# Metabolite changes in mouse peritoneal macrophages after antibody staining and FACS sorting versus direct freezing (CE-MS)

Thioglycollate-elicited peritoneal macrophages from C57BL/6 mice were either pelleted and snap-frozen immediately or Fc-blocked, stained with a fluorescent anti-CD45 antibody and passed through a fluorescence-activated cell sorter before freezing. The whole population was collected without gating, so the comparison isolates the effect of the staining and sorting procedure, which exposes cells to cold incubations, washes, pressure and shear. Polar metabolites were measured by capillary electrophoresis-mass spectrometry and annotated by accurate mass, so identities are putative.

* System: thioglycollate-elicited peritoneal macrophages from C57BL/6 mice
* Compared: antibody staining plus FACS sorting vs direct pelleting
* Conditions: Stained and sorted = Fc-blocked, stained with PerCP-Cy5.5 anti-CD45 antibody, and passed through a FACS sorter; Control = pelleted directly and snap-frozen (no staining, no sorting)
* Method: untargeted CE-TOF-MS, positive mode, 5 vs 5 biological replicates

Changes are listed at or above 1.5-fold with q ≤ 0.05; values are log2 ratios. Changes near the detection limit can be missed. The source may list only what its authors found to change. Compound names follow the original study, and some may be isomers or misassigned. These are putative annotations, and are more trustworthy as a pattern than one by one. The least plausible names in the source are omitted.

Of 22 compounds compared, 7 were higher and 10 lower in “Stained and sorted” than in “Control”.

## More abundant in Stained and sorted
Metabolite,Log2 ratio,Consistent replicates,q
Methionine,+1.5,5/5,0.003
Choline,+1.3,4/5,0.01
Histidine,+1.2,5/5,0.005
2-Aminoadipic acid,+0.7,4/5,0.03

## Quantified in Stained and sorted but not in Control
Metabolite,Replicates detected
CAR 4:0,5/5
Proline,5/5
Carnitine,5/5

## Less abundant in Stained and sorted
Name,Log2 ratio,Consistent replicates,q
Creatine,-3.1,5/5,0.002
Glutathione disulfide,-2.0,5/5,0.0006
Citrulline,-1.8,5/5,0.008
N-Acetylneuraminic acid,-1.4,5/5,0.0006
Citric acid,-1.4,5/5,0.005
Hydroxyproline,-1.4,5/5,0.01
CAR 2:0,-1.4,5/5,0.0009
Hypoxanthine,-1.2,5/5,0.0006
Dimethylglycine,-1.1,5/5,0.0009
Valine,-1.0,5/5,0.0009

Creatine shows the largest drop, alongside glutathione disulfide, citrulline, citrate, acetylcarnitine and N-acetylneuraminic acid, while methionine, histidine and choline rise and free carnitine, butyrylcarnitine and proline are detected only after processing. Cells that were only stained or only sorted show part of the same shift, to a variable degree. The difference reflects the whole procedure, including extra time in buffer, and not the sorter alone.